**Polar metabolites detected by positive-mode HILIC LC-MS in plasma of lymphoma patients before CAR T-cell therapy who later achieved complete response**

Plasma was collected from patients with relapsed or refractory large B-cell lymphoma before they received anti-CD19 CAR T cells, and all of them later reached a complete response. The study focuses on polyamines, small cationic molecules whose synthesis is driven by the MYC oncogene and whose acetylated forms are exported into the blood. Metabolites were measured by untargeted HILIC LC-MS in positive ion mode.

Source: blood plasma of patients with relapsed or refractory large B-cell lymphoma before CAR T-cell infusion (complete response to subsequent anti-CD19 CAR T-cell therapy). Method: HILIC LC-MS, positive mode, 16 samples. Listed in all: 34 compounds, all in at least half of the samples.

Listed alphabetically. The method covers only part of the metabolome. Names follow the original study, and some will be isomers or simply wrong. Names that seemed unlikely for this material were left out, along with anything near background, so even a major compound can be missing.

  1-Methyladenosine
  1-Methylhistidine
  2-Methylbutyrylcarnitine
  3-Methylhistidine
  ADMA
  Arginine
  CAR 10:0
  CAR 14:0
  CAR 16:0
  CAR 2:0
  CAR 3:0
  CAR 4:0
  CAR 4:0;OH
  CAR 5:0;OH
  CAR 6:0
  CAR 8:0
  Carnitine
  Choline
  Creatine
  Cystine
  Deoxycarnitine
  Glucose
  Glutamine
  Glycerophosphocholine
  Histidine
  Lysine
  N1,N8-Diacetylspermidine
  N6,N6,N6-Trimethyllysine
  N8-Acetylspermidine
  Ornithine
  Pipecolic acid
  Proline
  Trigonelline
  Trimethylamine N-oxide

The acetylated polyamines N8-acetylspermidine and N1,N8-diacetylspermidine were detected. They are products of polyamine catabolism. The list also covers carnitine and short- to long-chain acylcarnitines, basic amino acids, and methylated compounds such as trimethylamine N-oxide and trigonelline, which partly reflect diet.